Metabolites detected in young leaves of field-grown tea plants (Camellia sinensis) by LC-MS/MS

Young shoots, each a bud with its two adjacent leaves, were picked in spring from roughly 40-year-old tea plants of the Fudingdabai line. Some plants had been raised from open-pollinated seed and others from rooted stem cuttings. Samples were frozen in liquid nitrogen, freeze-dried, extracted in aqueous methanol and profiled by liquid chromatography–tandem mass spectrometry. Names were assigned by matching against a commercial plant metabolite library, and this page lists what was detected across all samples together.

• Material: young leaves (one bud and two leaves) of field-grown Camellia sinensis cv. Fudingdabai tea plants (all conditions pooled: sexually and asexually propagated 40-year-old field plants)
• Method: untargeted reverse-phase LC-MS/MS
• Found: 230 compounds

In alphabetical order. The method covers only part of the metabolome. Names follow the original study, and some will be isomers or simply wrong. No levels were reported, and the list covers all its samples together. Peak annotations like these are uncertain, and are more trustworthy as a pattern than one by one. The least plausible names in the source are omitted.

• 1,2,3-Trigalloylglucose
• 1,3,7-Trimethyluric acid
• 1-Aminocyclopropanecarboxylic acid
• 1-Caffeoyl-beta-D-glucose (tentative)
• 1-O-Feruloyl-beta-D-glucose (tentative)
• 12-Hydroxyjasmonic acid glucoside
• 2-Aminoadipic acid
• 2-Aminobutyric acid
• 2-Isopropylmalic acid
• 3-Dehydroquinic acid
• 3-Dehydroshikimic acid
• 3-Isopropylmalic acid
• 3-Methylxanthine
• 3-O-p-Coumaroylquinic acid
• 3-Phosphoglyceric acid
• 4-Hydroxybenzoic acid
• 4-p-Coumaroylquinic acid
• 5'-Methylthioadenosine
• 5-Galloylquinic acid
• 5-O-Galloylshikimic acid
• 6-O-Galloyl-beta-D-glucose (tentative)
• 7-Methylxanthine
• 9,10,13-TriHOME
• 9,12,13-TriHOME
• Abscisic acid
• Abscisic acid glucose ester
• Adenine
• Adenosine (tentative)
• ADP
• Afzelin (tentative)
• Ala-Leu
• Ala-Phe
• Allantoin
• alpha-Linolenic acid
• AMP (tentative)
• Apigenin 7-glucoside (tentative)
• Arabinose (tentative)
• Ascorbic acid
• Aspartic acid
• Assamsaponin E (tentative)
• Astragalin (tentative)
• ATP
• Avicularin (tentative)
• Azelaic acid
• Benzyl beta-primeveroside (tentative)
• beta-Glucogallin (tentative)
• Caffeic acid
• Caffeine
• Camelliaside A
• Catechin
• Catechin gallate (tentative)
• Chakasaponin IV
• Chlorogenic acid (tentative)
• Choline
• Cinchonain Ib
• cis-Aconitic acid
• Citric acid
• Citrulline
• Coumaroylquinic acid (tentative)
• Cryptochlorogenic acid (tentative)
• Cytidine
• Cytosine
• Dehydroascorbic acid
• DG 18:3_18:3
• DGMG 18:2
• DGMG 18:3 (tentative)
• Digallic acid
• Digalloylglucose
• Dihydrophaseic acid
• Epiafzelechin (tentative)
• Epiafzelechin 3-gallate
• Epicatechin
• Epicatechin 3-O-(3-O-methylgallate)
• Epicatechin gallate (tentative)
• Epicatechin-(4beta->8)-epigallocatechin
• Epigallocatechin
• Epigallocatechin 3-O-(3-O-methyl)gallate
• Epigallocatechin gallate (tentative)
• Epigallocatechin-(4beta->8)-catechin
• Epigallocatechin-(4beta->8)-epicatechin-3-O-gallate
• Epigallocatechin-(4beta->8)-epigallocatechin 3-O-gallate
• FAD
• Ferulic acid (tentative)
• Fructose (tentative)
• Fructose 1,6-bisphosphate
• Fructose 6-phosphate (tentative)
• Fumaric acid
• GABA
• Galactinol
• Galacturonic acid (tentative)
• Gallic acid
• Gallocatechin
• Gallocatechin gallate (tentative)
• Gln-Gly
• Glu-Arg
• Glu-Asn
• Glu-Glu
• Glu-Phe
• Glu-Tyr
• Gluconic acid
• Glucose (tentative)
• Glucose 6-phosphate (tentative)
• Glutamic acid
• Glutamine (tentative)
• Glutathione disulfide
• Gly-Ile
• Gly-Phe
• Gly-Trp
• Gly-Tyr (tentative)
• Glyceraldehyde 3-phosphate
• Glyceric acid
• Glycerol 1-phosphate
• Glycerophosphocholine
• Glycerophosphoglycerol
• Guanine (tentative)
• Guanosine (tentative)
• Histidine
• Hyperin 6''-[glucosyl-(1->3)-rhamnoside]
• Hyperoside
• Ile-Asn
• Ile-Asp
• Ile-Gly
• Ile-Phe
• Indole-3-acetic acid
• Inosine
• Isocitric acid (tentative)
• Isoleucine (tentative)
• Isoquercitrin (tentative)
• Jasmonic acid
• Jasmonoylisoleucine
• Kaempferol 3-O-rutinoside (tentative)
• Leucine
• Linalool 3-(6''-glucosyl)glucoside
• LPC 16:0 (tentative)
• LPC 18:0 (tentative)
• LPC 18:1 (tentative)
• LPC 18:2
• LPC 18:3
• LPC 18:3 (tentative)
• LPE 16:0 (tentative)
• LPE 18:1 (tentative)
• LPE 18:2 (tentative)
• LPE 18:3 (tentative)
• LPG 16:0
• Lysine
• Malic acid
• Malonic acid
• Methyl gallate
• MG 16:0
• MG 18:3
• MGMG 18:2
• MGMG 18:3
• myo-Inositol (tentative)
• Myricetin
• Myricetin 3-galactoside (tentative)
• Myricetin 3-glucoside (tentative)
• Naringenin (tentative)
• Neochlorogenic acid (tentative)
• Nicotianamine
• Nicotinamide
• Ornithine
• Orotic acid
• Oxindole-3-acetic acid
• p-Coumaroyl glucose
• p-Coumaroylquinic acid (tentative)
• Pantothenic acid
• Phaseic acid
• Phenylalanine
• Phenylethyl primeveroside
• Phosphoenolpyruvic acid
• Phosphoethanolamine
• Pipecolic acid
• Procyanidin B2 (tentative)
• Procyanidin B3 (tentative)
• Proline (tentative)
• Protocatechuic acid (tentative)
• Pseudouridine
• Pyridoxal
• Pyridoxine
• Pyroglutamic acid (tentative)
• Quercetin
• Quercetin 3-O-(2''-O-p-coumaroyl)galactoside
• Quercetin 3-O-(2''-O-p-coumaroyl)glucoside
• Quercetin 3-O-(6''-O-p-coumaroyl)galactoside (tentative)
• Quercetin 3-O-(6''-O-p-coumaroyl)glucoside (tentative)
• Quercetin 3-O-(6''-p-coumaroyl)rutinoside (tentative)
• Quercitrin (tentative)
• Quinic acid
• Raffinose (tentative)
• Rhamnose
• Riboflavin
• Ribose
• Rutin
• S-Adenosylhomocysteine
• S-Adenosylmethionine
• Schaftoside
• Ser-Ile
• Ser-Leu
• Ser-Lys
• Serine
• Shikimic acid
• Succinic acid (tentative)
• Sucrose (tentative)
• Theaflavin
• Theaflavin 3,3'-digallate
• Theanine
• Theasinensin A (tentative)
• Theasinensin B
• Theasinensin C
• Theobromine
• Theogallin
• Theophylline
• Thiamine
• Threonic acid
• Threonine
• Thymidine
• trans-Cinnamic acid
• Trifolin (tentative)
• Tryptophan
• Tyrosine (tentative)
• UDP
• UDP-galactose
• UDP-glucose
• UMP
• Uridine
• Vicenin 2
• Vitexin
• Vomifoliol
• Xanthine
• Xanthosine

The list carries the familiar chemistry of tea leaves. It includes the flavan-3-ols (catechin, epicatechin, epigallocatechin and their gallates, plus procyanidin dimers), galloyl esters such as theogallin and beta-glucogallin, and the purine alkaloids caffeine, theobromine and theophylline with the related monomethylxanthines 3- and 7-methylxanthine. Theanine is present, along with flavonol glycosides of quercetin, kaempferol and myricetin and glycosidic aroma precursors such as benzyl and phenylethyl primeverosides. Theaflavins and theasinensins are normally linked to catechin oxidation during processing, so their detection here may partly reflect oxidation during sample handling.